PI 18:1_18:3

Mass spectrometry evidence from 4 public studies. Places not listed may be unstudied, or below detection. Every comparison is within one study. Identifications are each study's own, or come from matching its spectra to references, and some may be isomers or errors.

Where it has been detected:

• wing (Bombyx mori)  1 study
• whole adult (Drosophila melanogaster)  1 study
• larva (Thitarodes xiaojinensis)  1 study
• larva (Thitarodes xiaojinensis with Ophiocordyceps sinensis)  1 study

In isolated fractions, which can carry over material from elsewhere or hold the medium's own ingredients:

• flight muscle, mitochondria (Drosophila melanogaster)  1 study